**Metabolites detected in cell-free saliva from people with type 2 diabetes (positive ion mode)**

Unstimulated whole saliva was collected by passive drool from adults with type 2 diabetes whose periodontal status ranged from no periodontitis to stage IV periodontitis. After centrifugation to remove cells and microbes, the supernatant was extracted and analysed by untargeted reverse-phase liquid chromatography–mass spectrometry in positive ion mode. Periodontitis is a chronic bacterial inflammation of the tooth-supporting tissues that is graded in stages from I to IV by severity.

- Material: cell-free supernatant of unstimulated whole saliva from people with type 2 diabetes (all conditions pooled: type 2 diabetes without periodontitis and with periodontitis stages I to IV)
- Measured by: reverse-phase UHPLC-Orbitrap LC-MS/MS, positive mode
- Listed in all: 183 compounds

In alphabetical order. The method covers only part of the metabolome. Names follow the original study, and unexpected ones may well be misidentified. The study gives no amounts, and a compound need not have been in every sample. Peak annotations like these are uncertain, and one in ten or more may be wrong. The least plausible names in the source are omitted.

- 1,3-Diaminopropane
- 1-Methyladenine
- 1-Methylguanine
- 2-Aminoadipic acid
- 2-Methylbutyrylcarnitine
- 3-Aminoisobutyric acid
- 3-Methylindole
- 4-Guanidinobutanoic acid
- 5-Aminopentanoic acid
- 5-Hydroxyindoleacetic acid
- 7-Methylguanine
- Adenosine
- Agmatine
- Ala-Gln
- Ala-Glu
- Ala-Ile
- Ala-Phe
- Ala-Pro
- Ala-Thr
- Arg-Ala
- Asparagine
- Aspartic acid
- Cadaverine
- Caffeine
- CAR 10:0
- CAR 16:0
- CAR 18:1
- CAR 2:0
- CAR 3:0
- CAR 4:0
- CAR 6:0
- CAR 8:0
- Carnitine
- Citrulline
- Cotinine
- Creatine
- Creatinine
- Cyclo(Ile-Pro)
- Cyclo(Leu-Pro)
- Deoxyadenosine
- Deoxycarnitine
- gamma-Glu-Gly
- gamma-Glu-Ile
- gamma-Glu-Phe
- Gln-Gln
- Gln-Glu
- Gln-Ile
- Gln-Met
- Gln-Phe
- Gln-Tyr
- Gln-Val
- Glu-Arg
- Glu-Asp
- Glu-Glu
- Glu-Ile
- Glu-Phe
- Glu-Trp
- Glu-Tyr
- Gly-Arg
- Gly-Gln
- Gly-Ile
- Gly-Leu
- Gly-Met
- Gly-Phe
- Gly-Tyr
- Gly-Val
- Glycerophosphocholine
- Guanosine
- Hippuric acid
- His-Ala
- His-Glu
- His-Ile
- His-Leu
- His-Lys
- His-Phe
- His-Pro
- Histamine
- Hypoxanthine
- Ile-Arg
- Ile-Phe
- Imidazolepropionic acid
- Indole-3-acetic acid
- Indole-3-carboxaldehyde
- Indole-3-propionic acid
- Indoleacrylic acid
- Isoleucine
- Kynurenine
- Leu-Arg
- Leu-Phe
- Leu-Pro
- Leucine
- LPC 15:0
- LPC 16:0
- LPC 16:1
- LPC 17:0
- LPC 18:0
- LPC 18:1
- LPC 18:2
- LPC 20:2
- LPC 20:3
- LPC 20:4
- LPC 22:5
- LPC 22:6
- LPE 18:0
- LPE 18:1
- LPE 22:6
- LPE P-16:0
- LPE P-18:0
- Lys-Ala
- Lys-Gly
- Lys-Ile
- Lys-Leu
- Lysine
- Metformin
- Methionine
- Methionine sulfoxide
- N-Acetylarginine
- N-Acetylaspartic acid
- N-Acetylcadaverine
- N-Acetylneuraminic acid
- N-Acetylputrescine
- N1,N8-Diacetylspermidine
- N1-Acetylspermidine
- N1-Methyl-4-pyridone-3-carboxamide
- N2-Acetyllysine
- N2-Acetylornithine
- N6,N6,N6-Trimethyllysine
- N6-Acetyllysine
- Nicotinic acid
- Ornithine
- Palmitoylethanolamide
- Pantothenic acid
- PC 16:0_18:1
- PC 18:0_18:2
- PC 18:0_20:4
- PE 16:0_22:6
- Phe-Ala
- Phe-Arg
- Phe-Asp
- Phe-Gly
- Phe-His
- Phe-Ile
- Phe-Lys
- Phe-Met
- Phe-Phe
- Phe-Pro
- Phe-Trp
- Phenylacetylglycine
- Phenylalanine
- Pro-Asp
- Pro-Met
- Pro-Pro
- Proline
- Putrescine
- Pyridoxal
- Pyridoxine
- Ser-Ala
- Ser-Gln
- Ser-Glu
- Ser-His
- Ser-Ile
- Ser-Leu
- Ser-Trp
- Ser-Tyr
- Ser-Val
- Spermidine
- Sphingosine
- Stearoyl ethanolamide
- Thr-Glu
- Thr-Phe
- Thr-Pro
- Thr-Ser
- Thr-Val
- Thymine
- Tiglylglycine
- Trimethylamine N-oxide
- Tryptophan
- Tyr-Leu
- Tyramine
- Tyrosine
- Val-Ala
- Val-Pro
- Valine

Polyamines and their acetylated forms, such as putrescine, cadaverine, spermidine and N-acetylcadaverine, are detected together with acylcarnitines, many dipeptides and tryptophan-derived indoles. Some names reflect intake rather than saliva's own chemistry: metformin is a common diabetes drug, while caffeine and cotinine come from coffee and tobacco. Dipeptide sequences assigned from untargeted data are tentative because isomers are hard to distinguish.